Sinapoylagmatine

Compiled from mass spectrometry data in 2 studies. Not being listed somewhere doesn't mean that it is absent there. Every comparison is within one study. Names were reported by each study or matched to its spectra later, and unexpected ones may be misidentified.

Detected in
- leaf (Solanum tuberosum); 1 study
- leaf (Triticum aestivum with Zymoseptoria tritici); 1 study

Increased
- third leaves of Triticum aestivum cv. Alixan plants | Zymoseptoria tritici inoculated vs mock-inoculated, 3 days after inoculation | 160-fold (n=9)